## 2,4-Dihydroxybenzoic acid

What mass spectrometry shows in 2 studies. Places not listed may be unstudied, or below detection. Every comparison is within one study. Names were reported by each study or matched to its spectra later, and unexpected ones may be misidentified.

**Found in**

  leaf (Arabidopsis thaliana); 1 study
  leaf (Arabidopsis thaliana with Pseudomonas syringae); 1 study
  flower (Salix songarica); 1 study
  leaf (Salix songarica); 1 study

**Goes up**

  P. syringae DC3000 vs mock (72 h), wild type Col-0 — leaves of 5-week-old Arabidopsis thaliana plants (Col-0 background) — 6.4x (n=4)
  P. syringae DC3000 vs mock (72 h), med16 mutant — leaves of 5-week-old Arabidopsis thaliana plants (Col-0 background) — 3x (n=4)
  P. syringae DC3000 vs mock (24 h), med25 mutant — leaves of 5-week-old Arabidopsis thaliana plants (Col-0 background) — 2.6x (n=4)
  P. syringae DC3000 vs mock (72 h), med25 mutant — leaves of 5-week-old Arabidopsis thaliana plants (Col-0 background) — 2.6x (n=4); this study has 4 more such comparisons

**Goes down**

  Wusu vs Shihezi origin — leaves of Salix songarica — 4.3x (n=3)

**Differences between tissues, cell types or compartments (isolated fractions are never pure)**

  flower vs leaf, both from Shihezi — Salix songarica — 7.2x lower (n=3)